# TG 16:0_16:0_18:3

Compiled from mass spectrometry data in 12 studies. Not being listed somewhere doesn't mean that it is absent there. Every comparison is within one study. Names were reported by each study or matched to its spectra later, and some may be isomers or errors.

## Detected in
  liver (Mus musculus)  3 studies
  root (Arabidopsis thaliana)  2 studies
  shoot (Arabidopsis thaliana)  2 studies
  seed (Arabidopsis thaliana)  1 study
  wing (Bombyx mori)  1 study
  blood serum (Homo sapiens)  1 study
  heart (Mus musculus)  1 study
  milk (Mus musculus)  1 study
  leaf (Zea mays)  1 study

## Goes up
  high-MUFA diet vs low-fat diet, both under cold exposure with calorie restriction — interscapular brown adipose tissue of mice — 1.9x (n=5)
  methionine-choline deficient diet vs control diet — liver of mice — 3.3x (n=6)
  ire1a ire1b double mutant vs wild type, both on tunicamycin — roots of 14-day-old Arabidopsis thaliana seedlings grown in vitro — 1.7x (n=6)
  100 ng/ml tunicamycin vs 0.01% DMSO mock, ire1a ire1b double mutant — shoots of 14-day-old Arabidopsis thaliana seedlings grown in vitro — 1.5x (n=6)
  ire1a ire1b double mutant vs wild type, both on 0.003% DMSO mock — shoots of 14-day-old Arabidopsis thaliana seedlings grown in vitro — 1.6x (n=6)
  ire1a ire1b double mutant vs wild type, both on 30 ng/ml tunicamycin — shoots of 14-day-old Arabidopsis thaliana seedlings grown in vitro — 2x (n=6)
  ire1a ire1b double mutant vs wild type, both on 100 ng/ml tunicamycin — shoots of 14-day-old Arabidopsis thaliana seedlings grown in vitro — 2.7x (n=6)